Polar metabolites in PMA-differentiated human THP-1 macrophage-like cells after mock training and rest

THP-1 is a human monocytic leukemia cell line; phorbol ester (PMA) treatment turns it into adherent macrophage-like cells. These cells were the untrained controls in a study of whether the D-amino-acid chicken cathelicidin analog DCATH-2 induces trained innate immunity. They were given plain medium for 24 h instead of the peptide, washed, and rested for 3 days without restimulation. The cells were then lysed in cold methanol/acetonitrile/water, and a targeted panel of polar metabolites was measured by HILIC LC-MS.

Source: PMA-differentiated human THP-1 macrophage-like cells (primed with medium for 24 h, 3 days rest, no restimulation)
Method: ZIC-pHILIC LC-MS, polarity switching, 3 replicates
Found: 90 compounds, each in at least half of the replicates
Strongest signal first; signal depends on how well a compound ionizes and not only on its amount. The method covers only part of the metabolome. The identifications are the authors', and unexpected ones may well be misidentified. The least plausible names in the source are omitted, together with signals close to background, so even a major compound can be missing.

Glutamine; Creatine; Proline; Glutamic acid; Glutathione; Isoleucine; Citric acid; Valine; Thymidine; Betaine; Phenylalanine; Carnitine; Choline; Arginine; UDP-N-acetylglucosamine; Leucine; Histidine; Aspartic acid; Methionine; Malic acid; Glucose.
Lactic acid; Creatinine; CAR 2:0; 2-Oxoglutaric acid; Nicotinamide; Lysine; Glycerol; beta-Alanine; Tyrosine; Dihydroxyacetone phosphate; NAD+; Asparagine; cis-Aconitic acid; S-Adenosylmethionine; Ketoleucine; Glycine; Threonine; Glycerol 3-phosphate; Citrulline; Adenosine; Cystine.
Glucose 6-phosphate; Serine; Succinic acid; Ornithine; Cytidine; Hexose phosphate; NADH; CAR 4:0; 2-Phosphoglyceric acid; ADMA; Glutathione disulfide; Ribulose 5-phosphate; Phosphoenolpyruvic acid; Sedoheptulose 7-phosphate; N-Acetylglutamic acid; Folic acid; Glyceraldehyde 3-phosphate; Carbamoylaspartic acid; AMP; Pyruvic acid; Methylnicotinamide.
UMP; NADPH; CAR 16:0; FAD; Fructose 1,6-bisphosphate; Hypoxanthine; S-Adenosylhomocysteine; Cysteine; Dimethyllysine; Orotic acid; Guanine; 4-Hydroxyphenylpyruvic acid; Dihydroorotic acid; Acetyl-CoA; GMP; Erythrose 4-phosphate; NADP+; CAR 14:0; Tryptophan; 6-Phosphogluconic acid; N-Monomethylarginine.
CAR 6:0; cAMP; Guanosine; IMP; Ophthalmic acid; Argininosuccinic acid.

The top of the list is dominated by free amino acids, led by glutamine, proline and glutamic acid, together with creatine and glutathione. Reduced glutathione ranks far above glutathione disulfide. Signal depends on each compound's ionization, and only a chosen panel was measured, so the ranking is not a direct measure of relative amounts.